## 3,4-Dihydroxybutyric acid

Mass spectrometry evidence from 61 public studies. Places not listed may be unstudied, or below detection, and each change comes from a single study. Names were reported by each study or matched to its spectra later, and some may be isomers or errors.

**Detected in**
- blood plasma (Homo sapiens) [13 studies]
- feces (Homo sapiens) [6 studies]
- blood serum (Mus musculus) [6 studies]
- blood serum (Homo sapiens) [5 studies]
- urine (Homo sapiens) [5 studies]
- feces (Mus musculus) [4 studies]
- gastrocnemius muscle (Mus musculus) [2 studies]
- liver (Mus musculus) [2 studies]
- taproot (Beta vulgaris) [1 study]
- cecal contents (Gallus gallus) [1 study]
- colostrum (Homo sapiens) [1 study]
- breast milk (Homo sapiens) [1 study]
- skin (Homo sapiens) [1 study]
- patient-derived xenograft tumor (Homo sapiens with Mus musculus) [1 study]
- breast tumor (Homo sapiens) [1 study]
- meconium (Homo sapiens) [1 study]
- glioblastoma xenograft (Homo sapiens with Mus musculus) [1 study]
- nasal mucus (Homo sapiens) [1 study]
- pancreas (Homo sapiens) [1 study]
- ISE6 cells (Ixodes scapularis) [1 study]
- ISE6 cells (Ixodes scapularis with Anaplasma phagocytophilum) [1 study]
- ISE6 cells (Ixodes scapularis with Borrelia burgdorferi) [1 study]
- ISE6 cells (Ixodes scapularis with Rickettsia buchneri) [1 study]
- cecal contents (Mus musculus) [1 study]
- blood plasma (Mus musculus) [1 study]
- skeletal muscle (Mus musculus) [1 study]
- prostate (Mus musculus) [1 study]
- fetal serum (Mus musculus) [1 study]
- quadriceps muscle (Mus musculus) [1 study]
- kidney (Mus musculus) [1 study]
- striatum (Mus musculus) [1 study]
- brain (Mus musculus) [1 study]
- grain (Oryza sativa) [1 study]
- blood serum (Ovis aries) [1 study]
- cecal content (Rattus norvegicus) [1 study]
- blood serum (Rattus norvegicus) [1 study]
- feces (Rattus norvegicus) [1 study]
- kidney (Rattus norvegicus) [1 study]
- cultured cells (Staphylococcus aureus) [1 study]
- blood serum (Sus scrofa) [1 study]
- colon contents (Sus scrofa) [1 study]
- heart (Sus scrofa) [1 study]
- grassland soil (microbial community) [1 study]

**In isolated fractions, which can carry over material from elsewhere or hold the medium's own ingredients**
- cultured cells, culture medium (Enterococcus faecalis) [1 study]
- cultured cells, culture medium (Klebsiella aerogenes) [1 study]
- cultured cells, culture medium (Morganella morganii) [1 study]
- cultured cells, culture medium (Proteus mirabilis) [1 study]
- cultured cells, culture medium (Providencia stuartii) [1 study]

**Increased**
- colonic and rectal feces of neonatal Wistar rats | sodium butyrate vs saline for 2 weeks, both after hypoxic-ischemic brain damage | 1.5-fold (n=6)
- feces of female C57BL/6J mice | antibiotic treatment vs untreated | 2.3-fold (n=8)
- liver of C57BL/6 mice | postnatal day 56 vs postnatal day 21, vehicle-treated | 2.1-fold (n=6)

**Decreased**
- dorsolateral prostate lobes of 24-week-old FVB mice | Hi-MYC vs wild type, both on control diet | 2.7-fold (n=6)
- dorsolateral prostate lobes of 24-week-old FVB mice | Hi-MYC vs wild type, both on high-fat diet | 2.6-fold (n=6)
- skin biopsies from the lower leg of older human adults | acute wound edge day 7 vs unwounded skin | 1.6-fold (n=13)